**Small molecules detected in cultured Alexandrium cells by GC-MS**

Alexandrium is a genus of marine dinoflagellates that includes many bloom-forming species. Cultures were grown to mid-exponential phase, and the cells were pelleted, freeze-dried, extracted with methanol and profiled by gas chromatography-mass spectrometry after trimethylsilyl derivatization. The profile was used to describe the chemicals phytoplankton can release, which natural marine bacteria and archaea might swim towards.

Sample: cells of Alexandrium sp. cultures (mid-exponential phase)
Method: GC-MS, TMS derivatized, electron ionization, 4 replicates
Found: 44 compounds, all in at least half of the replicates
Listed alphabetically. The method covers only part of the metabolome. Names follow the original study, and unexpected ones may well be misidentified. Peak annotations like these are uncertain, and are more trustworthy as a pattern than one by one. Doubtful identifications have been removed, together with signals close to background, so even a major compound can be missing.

2-Keto-gluconic acid
Adenosine
Alanine
Arabinose
Arachidic acid
Capric acid
Cholesterol
Citric acid
Erythronic acid
FA 16:1
Fructose
Fumaric acid
GABA
Galactonic acid
Galactose
Galactosylglycerol
Gluconolactone
Glutaric acid
Glyceric acid
Glycine
Glycolic acid
Gulonic acid
Heptadecanoic acid
Heptanoic acid
Leucine
Linoleic acid
Malic acid
Mannitol
Mannose
MG 16:0
Myristic acid
Nicotinamide
Nicotinic acid
Nonanoic acid
Palmitic acid
Pentadecanoic acid
Phosphate
Phytol
Ribonic acid
Stearic acid
Succinic acid
Threonic acid
Trehalose
Urea

The list spans sugars, sugar acids, organic acids of the citric acid cycle, free fatty acids and a few amino acids. Phytol, the side chain of chlorophyll, and galactosylglycerol, a breakdown product of chloroplast galactolipids, both point to the photosynthetic membranes. Names are putative library matches, not confirmed with standards.